== Metabolites detected in mouse liver from the control group of an alcoholic liver disease study (HILIC, negative ion mode) ==

Livers were taken from control-group mice in a study of how gut bacteria, especially enterotoxigenic Bacteroides fragilis, worsen alcohol-induced liver injury. Tissue was extracted with a methanol–acetonitrile–water mixture, and polar metabolites were measured by hydrophilic interaction chromatography with high-resolution mass spectrometry in negative ion mode. The enterotoxigenic strain makes a toxin that damages the gut barrier, and the study links it to altered tryptophan–kynurenine and retinol metabolism in the host.

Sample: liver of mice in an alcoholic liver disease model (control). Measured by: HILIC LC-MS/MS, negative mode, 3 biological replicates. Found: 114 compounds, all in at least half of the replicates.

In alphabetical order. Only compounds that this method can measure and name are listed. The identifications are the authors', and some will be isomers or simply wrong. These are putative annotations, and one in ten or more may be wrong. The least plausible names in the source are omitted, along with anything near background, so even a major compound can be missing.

* 1,5-Anhydroglucitol
* 13-HODE
* 2-Aminoadipic acid
* 2-Aminobutyric acid
* 2-Deoxyribose 5-phosphate
* 2-Hydroxybutyric acid
* 2-Hydroxyglutaric acid
* 2-Oxoadipic acid
* 3-Ureidopropionic acid
* 4-Acetamidobutanoic acid
* 7-Ketodeoxycholic acid
* 7-Ketolithocholic acid
* Acetylglycine
* Adenosine
* ADP-ribose
* Ala-Ala
* Ala-Gln
* Ala-Glu
* Ala-Phe
* Allantoin
* alpha-Linolenic acid
* Arachidonic acid
* Asp-Ala
* beta-Muricholic acid
* CDP-ethanolamine
* Cer 18:1;O2/16:0
* Cholesterol sulfate
* Citric acid
* Cysteine-glutathione disulfide
* Dehydroascorbic acid
* Deoxyinosine
* Dephospho-CoA
* EPA
* FA 20:1
* FA 20:2
* FA 22:4
* FA 22:6
* Fructose
* gamma-Glu-Gln
* gamma-Glu-Glu
* Glu-Asp
* Glu-Leu
* Gluconic acid
* Glucose 6-phosphate
* Glucuronic acid
* Glutamic acid
* Glutathione disulfide
* Glyceric acid
* Glycerol 3-phosphate
* Glycine
* Glycocholic acid
* Glycolic acid
* Guanosine
* Heptadecanoic acid
* Hippuric acid
* Hypoxanthine
* IMP
* Indoxyl sulfate
* Ketoleucine
* Lactic acid
* Lauric acid
* Leu-Ile
* Leucine
* LPE 18:2
* Malic acid
* Mannose
* Methionine
* Methionine sulfoxide
* Myristic acid
* N-Acetylalanine
* N-Acetylglucosamine
* N-Acetylglutamic acid
* NAD+
* Nicotinamide
* Oleic acid
* p-Cresol sulfate
* Palmitic acid
* Palmitoleic acid
* Pantothenic acid
* PE 16:0_20:4
* PE 18:0_18:1
* PE 18:0_20:3
* PE 18:0_20:4
* PE 18:0_22:6
* PE 18:1_20:4
* PE P-16:0/22:6
* PE P-16:0_20:4
* PE P-18:0/22:6
* Pentadecanoic acid
* PG 16:0_18:1
* PG 16:0_18:2
* Phenol sulfate
* Phenylacetylglycine
* Phosphate
* PS 18:0_20:4
* PS 18:0_22:6
* Pseudouridine
* Pyroglutamic acid
* Pyrophosphate
* Pyruvic acid
* Ribose 1-phosphate
* Saccharopine
* Taurine
* Tauro-beta-muricholic acid
* Taurodeoxycholic acid
* Taurolithocholic acid
* Tauroursodeoxycholic acid
* Threonic acid
* UDP-glucose
* UDP-N-acetylglucosamine
* Uracil
* Valine
* Xanthine
* Xanthosine

Many detected compounds are typical of liver, including tauro-conjugated bile acids such as tauro-beta-muricholic acid, which is characteristic of mice, along with glutathione disulfide, NAD+, UDP-glucose and glycolytic and citric acid cycle intermediates. Indoxyl sulfate, p-cresol sulfate, phenol sulfate and hippuric acid are host conjugates, formed largely in the liver, of compounds made by gut microbes that reach it through the portal circulation. Identifications come from an untargeted survey and are matched against a spectral library.